# TG 47:3

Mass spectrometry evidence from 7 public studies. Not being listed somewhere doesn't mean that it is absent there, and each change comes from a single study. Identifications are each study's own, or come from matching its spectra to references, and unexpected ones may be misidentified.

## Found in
  blood plasma (Homo sapiens): 2 studies
  young adult (Caenorhabditis elegans): 1 study
  adult (Caenorhabditis elegans): 1 study
  breast milk (Homo sapiens): 1 study
  esophageal squamous cell carcinoma cells (Homo sapiens): 1 study
  ovary (Mytilus edulis): 1 study
  testis (Mytilus edulis): 1 study

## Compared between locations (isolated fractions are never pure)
  ovary vs testis — Mytilus edulis — 11x higher (n=43)